# PE 38:2

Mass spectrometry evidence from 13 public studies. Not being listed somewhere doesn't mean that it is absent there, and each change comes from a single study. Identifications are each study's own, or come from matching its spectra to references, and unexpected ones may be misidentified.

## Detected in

- whole body (Anopheles coluzzii with Plasmodium falciparum) [1 study]
- young adult (Caenorhabditis elegans) [1 study]
- MDA-MB-468 cells (Homo sapiens) [1 study]
- skeletal muscle (Homo sapiens) [1 study]
- heart left ventricle (Homo sapiens) [1 study]
- neuroblastoma PDX-derived organoid cells (Homo sapiens) [1 study]
- breast milk (Homo sapiens) [1 study]
- esophageal squamous cell carcinoma cells (Homo sapiens) [1 study]
- heart (Mus musculus) [1 study]
- brown adipose tissue (Mus musculus) [1 study]
- ovary (Mytilus edulis) [1 study]
- testis (Mytilus edulis) [1 study]
- leaf (Solanum lycopersicum) [1 study]
- fruit pericarp (Solanum lycopersicum) [1 study]

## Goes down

- FACS sorting vs directly pelleted — thioglycollate-elicited peritoneal macrophages of 12-week-old C57BL/6 mice — 2.9x (n=5)
- antibody staining plus FACS sorting vs directly pelleted — thioglycollate-elicited peritoneal macrophages of 12-week-old C57BL/6 mice — 3.3x (n=5)